# Phaseic acid

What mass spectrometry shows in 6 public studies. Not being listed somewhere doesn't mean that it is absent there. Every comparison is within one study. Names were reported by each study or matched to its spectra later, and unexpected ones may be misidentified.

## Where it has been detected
- leaf (Camellia sinensis): 2 studies
- root (Cucurbita pepo): 1 study
- leaf (Ginkgo biloba): 1 study
- leaf (Kandelia obovata): 1 study
- shoot (Solanum tuberosum): 1 study

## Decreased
- leaves of Kandelia obovata seedlings; northern Zhejiang vs southern Fujian cultivar, both frozen at -4 °C: 1.5-fold (n=6)